**TG 15:0_16:0_18:1**

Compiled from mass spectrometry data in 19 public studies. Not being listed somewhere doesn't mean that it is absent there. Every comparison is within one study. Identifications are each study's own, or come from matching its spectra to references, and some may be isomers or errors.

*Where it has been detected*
  blood plasma (Homo sapiens)	3 studies
  heart (Mus musculus)	3 studies
  liver (Mus musculus)	2 studies
  blood plasma (Mus musculus)	2 studies
  kidney marrow (Danio rerio)	1 study
  cultured cells (Emiliania huxleyi)	1 study
  blood serum (Homo sapiens)	1 study
  breast milk (Homo sapiens)	1 study
  gingiva (Homo sapiens)	1 study
  OVCAR-8 cells (Homo sapiens)	1 study
  backfat (Sus scrofa)	1 study
  liver (Sus scrofa)	1 study

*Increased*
  interscapular brown adipose tissue of mice; high-MUFA diet vs low-fat diet, both under cold exposure with calorie restriction: 2.5-fold (n=5)
  liver of female mice fed a high-fat, high-fructose, cholesterol-rich diet; hepatocyte PGC-1α4 overexpression vs Alb-Cre control, females on MASLD diet: 2.2-fold (n=10)
  liver of male mice fed a high-fat, high-fructose, cholesterol-rich diet; hepatocyte PGC-1α4 overexpression vs Alb-Cre control, males on MASLD diet: 1.6-fold (n=11)